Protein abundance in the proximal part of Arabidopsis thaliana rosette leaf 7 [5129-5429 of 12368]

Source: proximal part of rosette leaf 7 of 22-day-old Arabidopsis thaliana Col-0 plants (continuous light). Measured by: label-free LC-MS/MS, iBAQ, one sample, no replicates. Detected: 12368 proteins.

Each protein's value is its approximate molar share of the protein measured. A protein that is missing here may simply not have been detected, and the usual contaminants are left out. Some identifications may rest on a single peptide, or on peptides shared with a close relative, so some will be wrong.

gene name,protein,abundance (ppm)
NPF2.11,Protein NRT1/ PTR FAMILY 2.11,8.5
At5g16060,COX assembly mitochondrial protein,8.5
At5g25070,Neurofilament light protein,8.5
At5g64270,Nuclear protein-like,8.5
AVT6A,Amino acid transporter AVT6A,8.5
BGLU8,Beta-glucosidase 8,8.5
KPHMT1,"3-methyl-2-oxobutanoate hydroxymethyltransferase 1, mitochondrial",8.5
M3KE1,MAP3K epsilon protein kinase 1,8.5
ABCI20,ABC transporter I family member 20,8.5
DEGP9,Protease Do-like 9,8.4
At3g51510,(thale cress) hypothetical protein,8.4
At5g58110,AT5g58110/k21l19_90,8.4
At5g50150,AT5G50150 protein,8.4
At2g35790,(thale cress) hypothetical protein,8.4
AT3G09980,,8.4
ALKBH1D,DNA N(6)-methyladenine demethylase ALKBH1D,8.4
FPS2,Farnesyl pyrophosphate synthase 2,8.4
CAT8,"Cationic amino acid transporter 8, vacuolar",8.4
RPP5,Disease resistance protein RPP5,8.4
AT5G43310,,8.4
UBL5,Ubiquitin-like protein 5,8.4
VSR6,Vacuolar-sorting receptor 6,8.4
At5g17510,Glutamine-rich protein,8.4
IDD5,"Protein indeterminate-domain 5, chloroplastic",8.4
RPP8L4,Probable disease resistance RPP8-like protein 4,8.4
At5g55050,GDSL esterase/lipase At5g55050,8.4
At5g26880,AGL26,8.4
At1g15790,F7H2.13 protein,8.4
At2g36360,AT2G36360 protein,8.4
GH3.15,Indole-3-acetic acid-amido synthetase GH3.15,8.4
At3g09250,Nuclear transport factor 2 (NTF2) family protein,8.4
RH14,DEAD-box ATP-dependent RNA helicase 14,8.4
FAD-OXR,Berberine bridge enzyme-like 22,8.4
SCO2,Protein disulfide-isomerase SCO2,8.4
At3g21400,"Dynein beta chain, ciliary protein",8.4
At3g28700,Protein arginine methyltransferase NDUFAF7,8.4
At5g12190,Splicing factor 3B subunit 6-like protein,8.4
FOX1,Berberine bridge enzyme-like 3,8.4
NAA20,N-terminal acetyltransferase B complex catalytic subunit NAA20,8.4
PIPC,SMR domain-containing protein At5g58720,8.3
At5g07860,HXXXD-type acyl-transferase family protein,8.3
At2g23370,Cyclin delta-3,8.3
At1g71350,At1g71350,8.3
At4g00780,MATH domain-containing protein,8.3
At3g62790,NADH dehydrogenase [ubiquinone] iron-sulfur protein 5-B,8.3
At4g33120,Uncharacterized protein,8.3
At3g17900,AT3g17900/MEB5_12,8.3
MPK2,Mitogen-activated protein kinase 2,8.3
At3g15710,signal peptidase I,8.3
At5g13560,At5g13560,8.3
SQS1,Squalene synthase 1,8.3
VIP6,Protein CTR9 homolog,8.3
CRK14,Cysteine-rich receptor-like protein kinase 14,8.3
AT2G17930,,8.3
At5g67490,"Succinate dehydrogenase assembly factor 4, mitochondrial",8.3
SPK1,Guanine nucleotide exchange factor SPIKE 1,8.3
AT5G50050,,8.3
At3g18390,EMB1865,8.3
SSRP1,FACT complex subunit SSRP1,8.3
UGT80B1,Sterol 3-beta-glucosyltransferase UGT80B1,8.3
DHDPS1,"4-hydroxy-tetrahydrodipicolinate synthase 1, chloroplastic",8.3
AT5G54870,,8.3
AT5G42000,,8.3
At1g22200,Endoplasmic reticulum vesicle transporter protein,8.3
CYP86A8,Cytochrome P450 86A8,8.3
PAL2,Phenylalanine ammonia-lyase 2,8.3
At1g80940,F23A5.30 protein,8.3
MED30,Mediator of RNA polymerase II transcription subunit 30,8.3
SCPL19,Serine carboxypeptidase-like 19,8.2
IAR1,IAA-alanine resistance protein 1,8.2
At4g23620,"Ribosomal protein L25/Gln-tRNA synthetase, anti-codon-binding domain-containing protein",8.2
At5g43745,Putative ion channel POLLUX-like 2,8.2
FIP37,FKBP12-interacting protein of 37 kDa,8.2
PFD3,Prefoldin subunit 3,8.2
URGT2,UDP-rhamnose/UDP-galactose transporter 2,8.2
RPT4B,26S proteasome regulatory subunit S10B homolog B,8.2
At3g62330,Zinc knuckle (CCHC-type) family protein,8.2
At1g26300,BSD domain-containing protein,8.2
SCAMP4,Secretory carrier-associated membrane protein 4,8.2
ABCG19,ABC transporter G family member 19,8.2
TOC132,"Translocase of chloroplast 132, chloroplastic",8.2
At4g37020,Uncharacterized protein,8.2
OTU4,OVARIAN TUMOR DOMAIN-containing deubiquitinating enzyme 4,8.2
OMA1,Mitochondrial metalloendopeptidase OMA1,8.2
VHA-a1,V-type proton ATPase subunit a1,8.2
At1g15470,Serine-threonine kinase receptor-associated protein,8.2
NOP5-1,Probable nucleolar protein 5-1,8.2
At2g25950,PITH domain protein (DUF1000),8.2
TERC,"Thylakoid membrane protein TERC, chloroplastic",8.2
At4g35320,(thale cress) hypothetical protein,8.2
TOPP3,Serine/threonine-protein phosphatase PP1 isozyme 3,8.2
CPSF160,Cleavage and polyadenylation specificity factor subunit 1,8.2
OFUT1,O-fucosyltransferase 1,8.1
At1g73240,Nucleoporin protein Ndc1-Nup protein,8.1
C50,Chaperone protein dnaJ 50,8.1
At3g58180,Deoxyhypusine hydroxylase,8.1
CRL,"Chromophore lyase CRL, chloroplastic",8.1
MKK3,Mitogen-activated protein kinase kinase 3,8.1
At4g30620,"Nucleoid-associated protein At4g30620, chloroplastic",8.1
SWO1,Protein SWOLLEN 1,8.1
At4g32900,peptidyl-tRNA hydrolase,8.1
COPT1,Copper transporter 1,8.1
CUL3A,Cullin-3A,8.1
B3GALT12,"Probable beta-1,3-galactosyltransferase 12",8.1
CYP81D7,,8.1
SZE1,Serine/threonine-protein kinase SZE1,8.1
RABF2A,Ras-related protein RABF2a,8.1
At1g43900,Probable protein phosphatase 2C 11,8.1
COX19-2,,8.1
BCA6,"Beta carbonic anhydrase 6, mitochondrial",8.1
At3g55290,(thale cress) hypothetical protein,8.1
KPHMT2,"3-methyl-2-oxobutanoate hydroxymethyltransferase 2, mitochondrial",8.1
PCO3,Plant cysteine oxidase 3,8.1
At5g14450,GDSL esterase/lipase At5g14450,8.1
At3g07170,AT3G07170 protein,8.1
PBS1,Serine/threonine-protein kinase PBS1,8.1
2ODDC23.1,Homoarginine-6-hydroxylase 2-ODD-C23.1,8.1
At1g59600,ZCW7,8.1
RPP2D,Large ribosomal subunit protein P2w,8.1
HCC2,"Protein SCO1 homolog 2, mitochondrial",8.1
P4H3,Probable prolyl 4-hydroxylase 3,8.1
CAMTA3,Calmodulin-binding transcription activator 3,8.1
HDA19,Histone deacetylase 19,8.1
At3g09050,8-amino-7-oxononanoate synthase,8.1
NUP85,Nuclear pore complex protein NUP85,8.1
ARAD2,Probable arabinosyltransferase ARAD2,8
VIP1,Transcription factor VIP1,8
At4g40042,Signal peptidase complex subunit 1,8
RPS4D,Small ribosomal subunit protein eS4x,8
AGO2,Protein argonaute 2,8
COX11,"Cytochrome c oxidase assembly protein COX11, mitochondrial",8
At2g39805,Protein YIP,8
At5g10950,Tudor/PWWP/MBT superfamily protein,8
GAUT11,Hexosyltransferase GAUT11,8
CYP21-3,"Peptidyl-prolyl cis-trans isomerase CYP21-3, mitochondrial",8
At1g08050,T6D22.13,8
At1g05320,Uncharacterized protein At1g05320,8
At1g74780,Uncharacterized protein At1g74780,8
At1g03440,Leucine-rich repeat (LRR) family protein,8
RABG3D,Ras-related protein RABG3d,8
GUX3,Putative UDP-glucuronate:xylan alpha-glucuronosyltransferase 3,8
RBL9,"RHOMBOID-like protein 9, chloroplastic",8
At1g31550,GDSL esterase/lipase At1g31550,8
ARD4,Acireductone dioxygenase 4,8
RALFL34,Protein RALF-like 34,8
ORRM6,"Organelle RRM domain-containing protein 6, chloroplastic",8
AT3G56750,,8
TTM1,Inorganic pyrophosphatase TTM1,8
At4g12490,pEARLI1-like lipid transfer protein 2,8
RSZ22A,Serine/arginine-rich splicing factor RSZ22A,8
PERK15,Proline-rich receptor-like protein kinase PERK15,8
At1g61670,Lung seven transmembrane receptor family protein,8
At1g14310,F14L17.7 protein,8
HLP,Large ribosomal subunit protein uL14mz,8
TBL37,Protein trichome birefringence-like 37,8
MCU2,"Calcium uniporter protein 2, mitochondrial",7.9
AIH,Agmatine deiminase,7.9
CLT2,"Protein CLT2, chloroplastic",7.9
RH7,DEAD-box ATP-dependent RNA helicase 7,7.9
At2g20960,PEARLI 4 protein,7.9
At2g01410,NHL domain-containing protein,7.9
At5g52410,Oxidoreductase/transition metal ion-binding protein,7.9
RPN9A,26S proteasome non-ATPase regulatory subunit 13 homolog A,7.9
At1g15125,S-adenosyl-L-methionine-dependent methyltransferases superfamily protein,7.9
ALF4,Aberrant root formation protein 4,7.9
ZFN2,Zinc finger CCCH domain-containing protein 26,7.9
DDB1B,DNA damage-binding protein 1b,7.9
PDL2,"Pterin-4-alpha-carbinolamine dehydratase 2, mitochondrial",7.9
At3g08680,Probable inactive receptor kinase At3g08680,7.9
STL2,Probable glycosyltransferase STELLO2,7.8
NPF5.1,Protein NRT1/ PTR FAMILY 5.1,7.8
AKR4C9,"NADPH-dependent aldo-keto reductase, chloroplastic",7.8
ACS12,Probable aminotransferase ACS12,7.8
ARC5,Dynamin-like protein ARC5,7.8
SYP43,Syntaxin-43,7.8
AERO2,Endoplasmic reticulum oxidoreductin-2,7.8
At4g27270,Probable NAD(P)H dehydrogenase (quinone) FQR1-like 1,7.8
At5g08440,Transmembrane protein,7.8
CBL3,Calcineurin B-like protein 3,7.8
KIN7K,"Kinesin-like protein KIN-7K, chloroplastic",7.8
UGT84A3,UDP-glycosyltransferase 84A3,7.8
MFDX1,"Adrenodoxin-like protein 1, mitochondrial",7.8
AL1,PHD finger protein ALFIN-LIKE 1,7.8
At3g53950,Aldehyde oxidase GLOX,7.8
At3g02710,ARM repeat superfamily protein,7.8
At2g46220,NTF2-like domain-containing protein,7.8
STA1,Protein STABILIZED1,7.8
EAP3,Protein ENDOPLASMIC RETICULUM-ARRESTED PEN3,7.8
At1g60690,Probable aldo-keto reductase 3,7.8
At3g16565,Threonyl and alanyl tRNA synthetase second additional domain-containing protein,7.8
At1g50920,Nucleolar GTP-binding protein 1,7.8
PDP3,PWWP domain-containing protein 3,7.8
B''ALPHA,Serine/threonine protein phosphatase 2A regulatory subunit B''alpha,7.8
At4g04320,Malonyl-CoA decarboxylase family protein,7.8
RLP54,Receptor-like protein 54,7.8
SIA1,Sialyltransferase-like protein 1,7.8
NOI4,Protein NOI4,7.8
At3g58600,Adaptin ear-binding coat-associated protein 1 NECAP-1,7.8
TOM2AH2,Tetraspanin-18,7.8
MUB1,Membrane-anchored ubiquitin-fold protein 1,7.7
PRA1F3,PRA1 family protein F3,7.7
At3g23370,RRM domain-containing protein,7.7
AT5G47420,,7.7
MPK8,Mitogen-activated protein kinase 8,7.7
At3g24570,Peroxisomal membrane 22 kDa (Mpv17/PMP22) family protein,7.7
CPK1,Calcium-dependent protein kinase 1,7.7
TDT,Tonoplast dicarboxylate transporter,7.7
At1g30730,Berberine bridge enzyme-like 11,7.7
APRF1,Protein ANTHESIS POMOTING FACTOR 1,7.7
At1g14710,(thale cress) hypothetical protein,7.7
At4g31080,Lunapark zinc ribbon domain-containing protein,7.7
XCT,Protein XAP5 CIRCADIAN TIMEKEEPER,7.7
PSB27-2,"Photosystem II D1 precursor processing protein PSB27-H2, chloroplastic",7.7
NAA25,N-terminal acetyltransferase B complex auxiliary subunit NAA25,7.7
At5g03345,Membrane magnesium transporter,7.7
RPP1C,Large ribosomal subunit protein P1y,7.6
At1g20760,Uncharacterized protein At1g20760,7.6
At2g06010,AT2G06010 protein,7.6
At2g15270,PRKR-interacting protein 1,7.6
CHR11,ISWI chromatin-remodeling complex ATPase CHR11,7.6
AT5G47950,,7.6
TKL-2,"Transketolase-2, chloroplastic",7.6
At5g38460,"Probable dolichyl pyrophosphate Man9GlcNAc2 alpha-1,3-glucosyltransferase",7.6
At1g78800,"Alpha-1,3/1,6-mannosyltransferase ALG2",7.6
ARD2,Acireductone dioxygenase 2,7.6
SUB1,,7.6
At1g19690,At1g19690,7.6
RABC2A,Ras-related protein RABC2a,7.6
AT3G06670,,7.6
BRI1,Protein BRASSINOSTEROID INSENSITIVE 1,7.6
At1g58280,Phosphoglycerate mutase-like protein 2,7.6
RH12,DEAD-box ATP-dependent RNA helicase 12,7.6
EXO70B1,Exocyst complex component EXO70B1,7.6
SDH2-2,"Succinate dehydrogenase [ubiquinone] iron-sulfur subunit 2, mitochondrial",7.6
MES16,pFDCC methylesterase MES16,7.6
At2g18510,Splicing factor 3B subunit 4,7.6
ABC1,"Protein ABC transporter 1, mitochondrial",7.6
RTM2,Protein RESTRICTED TEV MOVEMENT 2,7.6
PREP2,"Presequence protease 2, chloroplastic/mitochondrial",7.6
AIR9,187-kDa microtubule-associated protein AIR9,7.6
CWINV3,"Beta-fructofuranosidase, insoluble isoenzyme CWINV3",7.6
CNTE1,Acyl-CoA hydrolase 1,7.6
XCP1,Cysteine protease XCP1,7.6
HSL1,Receptor-like protein kinase HSL1,7.6
CERK1,Chitin elicitor receptor kinase 1,7.6
AN,C-terminal binding protein AN,7.6
PHOX4,Protein PHOX4,7.6
PRA1F2,PRA1 family protein F2,7.6
MKK4,Mitogen-activated protein kinase kinase 4,7.6
At5g45490,Probable disease resistance protein At5g45490,7.5
At3g07810,Putative RNA-binding protein,7.5
BGAL3,Beta-galactosidase 3,7.5
At5g11500,NFACT RNA-binding domain-containing protein,7.5
NDA2,"Internal alternative NAD(P)H-ubiquinone oxidoreductase A2, mitochondrial",7.5
BAM6,Beta-amylase 6,7.5
At5g64500,Probable sphingolipid transporter spinster homolog 2,7.5
At1g20970,Calponin-like domain protein,7.5
SOBER1,Carboxylesterase SOBER1,7.5
HOL3,Probable thiol methyltransferase 2,7.5
AT5G50650,,7.5
At4g29700,Uncharacterized protein,7.5
GFAT1,Glutamine--fructose-6-phosphate aminotransferase [isomerizing] 1,7.5
SEC1A,Berberine bridge enzyme-like 1,7.5
At3g26700,non-specific serine/threonine protein kinase,7.5
At3g62810,(thale cress) hypothetical protein,7.5
At4g12230,Maspardin,7.5
At2g40860/At2g40870,Protein kinase and PP2C-like domain-containing protein,7.5
At2g20560,J domain-containing protein,7.5
At5g41770,"Crooked neck protein, putative / cell cycle protein",7.5
PGR3,"Pentatricopeptide repeat-containing protein At4g31850, chloroplastic",7.5
At4g28025,Uncharacterized protein At4g28025,7.5
VSR3,Vacuolar-sorting receptor 3,7.4
ARP5,Actin-related protein 5,7.4
At1g64760,"Glucan endo-1,3-beta-glucosidase 8",7.4
TIF4A-3,Eukaryotic initiation factor 4A-3,7.4
At3g03570,(thale cress) hypothetical protein,7.4
PRS1,"Ribose-phosphate pyrophosphokinase 1, chloroplastic",7.4
BGLU10,Beta-glucosidase 10,7.4
MSSP2,Monosaccharide-sensing protein 2,7.4
FATA,"Oleoyl-acyl carrier protein thioesterase 1, chloroplastic",7.4
At3g02510,Regulator of chromosome condensation (RCC1) family protein,7.4
UBC1,Ubiquitin-conjugating enzyme E2 1,7.4
UGT72B3,UDP-glycosyltransferase 72B3,7.4
MENG,"2-phytyl-1,4-beta-naphthoquinone methyltransferase, chloroplastic",7.4
LCB2a,Long chain base biosynthesis protein 2a,7.4
CYP40,Peptidyl-prolyl cis-trans isomerase CYP40,7.4
At1g20370,F14O10.3 protein,7.4
At3g01130,ATP synthase E chain,7.4
At3g55020,Ypt/Rab-GAP domain of gyp1p superfamily protein,7.3
At1g33680,KH domain-containing protein,7.3
emb2742,,7.3
At1g75510,At1g75700,7.3
MTN2,5'-methylthioadenosine/S-adenosylhomocysteine nucleosidase,7.3
PROT2,Proline transporter 2,7.3
CSLB4,Cellulose synthase-like protein B4,7.3
AT4G10030,,7.3
At4g26370,Antitermination NusB domain-containing protein,7.3
At1g48460,Uncharacterized protein,7.3
NUP54,Nuclear pore complex protein NUP54,7.3
NSN1,Guanine nucleotide-binding protein-like NSN1,7.3
At4g01790,At4g01790,7.3